== Serum metabolites of normal-chow-fed Sprague-Dawley rats (negative ion mode) ==

Serum from Sprague-Dawley rats kept on standard chow was profiled by untargeted hydrophilic interaction (HILIC) LC-MS in negative ionisation mode. These animals are the healthy reference for a high-fat diet model of metabolic-associated fatty liver disease (MAFLD).

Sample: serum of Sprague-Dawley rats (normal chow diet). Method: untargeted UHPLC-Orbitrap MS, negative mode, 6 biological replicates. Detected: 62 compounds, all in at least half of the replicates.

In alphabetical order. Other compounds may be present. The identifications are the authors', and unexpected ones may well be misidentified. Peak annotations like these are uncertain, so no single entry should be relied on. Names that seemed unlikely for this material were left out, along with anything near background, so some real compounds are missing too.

1-Methylhistidine
13-HODE
2-Aminobutyric acid
2-Hydroxybutyric acid
3-Hydroxyisovalerylcarnitine
3-Methylcrotonylglycine
4-Hydroxyphenylacetic acid
9-OxoODE
Acetylglycine
Alanine
alpha-CEHC
alpha-Linolenic acid
Arabitol
Aspartic acid
Butyric acid
cis-Aconitic acid
Cytidine
Deoxyuridine
Desaminotyrosine
EPA
FA 20:1
FA 22:4
Gluconic acid
Glucuronic acid
Glyceric acid
Heptadecanoic acid
Hippuric acid
Indoleacetylglycine
Indoxyl sulfate
Isobutyrylglycine
Isovalerylglycine
LPE 18:1
LPE 18:2
LPE P-18:0
LPE P-18:1
Methionine sulfoxide
N-Acetylglutamic acid
N-Acetylhistidine
N-Acetylleucine
N-Acetylmethionine
N-Acetylphenylalanine
N-Acetyltryptophan
Orotic acid
Pantoic acid
PE 18:0_20:4
PE 18:0_22:6
PE P-16:0/22:6
Pentadecanoic acid
Phenol sulfate
Phenyl glucuronide
Phenylacetylglycine
Pimelic acid
Pyroglutamic acid
Sebacic acid
Serine
SM 32:1;O2
Tauro-beta-muricholic acid
Tetradecanedioic acid
Tyrosine
Urocanic acid
Valine
Xanthosine

The detected compounds include amino acids and their acetylated forms, acylglycines, free fatty acids, lysophosphatidylethanolamines and several gut-microbial products such as hippuric acid, indoxyl sulfate, phenol sulfate and desaminotyrosine. Annotations come from untargeted library matching, and some are putative.